== Lipids of mouse gastrocnemius muscle 14 days after cardiotoxin injury (positive ion mode) ==

Wild-type male mice received an intramuscular injection of cardiotoxin, a snake venom toxin that kills myofibers and triggers a regeneration response. Fat can be laid down within the muscle during this repair. The whole gastrocnemius was collected two weeks after injury, and its lipids were analysed by reverse-phase LC-MS/MS in positive ion mode. These animals were the controls in a study of gasdermin E, the pore-forming executor of one form of pyroptosis. Contrary to the usual view that pyroptosis aggravates sterile injury, the study found that mice lacking gasdermin E regenerated muscle poorly and accumulated more intramuscular triacylglycerol.

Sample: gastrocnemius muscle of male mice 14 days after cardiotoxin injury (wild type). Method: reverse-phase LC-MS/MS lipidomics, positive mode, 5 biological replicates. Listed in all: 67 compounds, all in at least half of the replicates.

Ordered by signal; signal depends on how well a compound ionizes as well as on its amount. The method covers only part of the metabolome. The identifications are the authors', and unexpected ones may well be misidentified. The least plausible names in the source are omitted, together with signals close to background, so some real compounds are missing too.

rank	name
1	TG 16:1_18:1_18:2
2	TG 16:0_16:1_18:2
3	TG 18:1_18:1_18:1
4	TG 16:0_16:1_16:1
5	PE 18:1_22:6
6	PC 16:1_22:6
7	PE 18:1_18:1
8	TG 16:1_16:1_16:1
9	DG 16:0_18:2
10	TG 18:1_18:2_20:1
11	PE 18:1_18:2
12	TG 16:0_16:0_16:0
13	TG 18:1_18:1_20:1
14	TG 18:1_18:1_20:4
15	DG 16:0_18:1
16	CAR 16:0
17	PE 16:0_18:1
18	DG 18:2_18:2
19	LPC 18:1
20	DG 18:0_20:4
21	TG 14:0_16:0_16:1
22	DG 18:1_18:1
23	PC O-16:0/22:6
24	TG 18:2_18:2_18:3
25	PE 18:0_18:1
26	PE 16:0_22:5
27	LPE 18:0
28	TG 16:1_18:2_20:4
29	LPE 16:0
30	LPE 18:1
31	PE 18:2_18:2
32	DG 16:0_16:0
33	TG 18:1_18:2_22:6
34	TG 16:0_16:0_18:0
35	CAR 18:0
36	HexCer 18:1;O2/24:0
37	DG 16:0_22:6
38	DG 16:1_18:2
39	LPE 22:6
40	TG 18:2_18:2_18:2
41	Cer 18:1;O2/24:1
42	PE O-18:0_22:6
43	DG 16:0_18:0
44	HexCer 18:1;O2/24:1
45	DG 16:0_16:1
46	DG 18:0_22:6
47	Cer 18:1;O2/16:0
48	LPC 22:6
49	LPE 20:4
50	DG 18:0_18:0
51	LPE 18:2
52	TG 16:0_18:0_18:0
53	DG 18:1_22:6
54	Cer 18:1;O2/22:0
55	Cer 18:1;O2/23:0
56	PS 16:0_22:6
57	LPC 15:0
58	CAR 18:2
59	CAR 16:1
60	HexCer 18:1;O2/18:0
61	Cer 18:1;O2/20:0
62	CAR 14:0
63	TG 18:2_18:2_22:6
64	PE 16:0_18:0
65	HexCer 18:1;O2/20:0
66	PE 16:0_16:0
67	MG 18:0

Triacylglycerols built from palmitoleate, oleate and linoleate chains lead this list, with diacylglycerols, acylcarnitines, ceramides and hexosylceramides further down. Positive ion mode detects neutral lipids such as triacylglycerols efficiently. Whole muscle includes intermuscular adipose tissue, and after injury it can also contain fat laid down during repair, so much of the triacylglycerol may come from adipocytes and not from myofibers.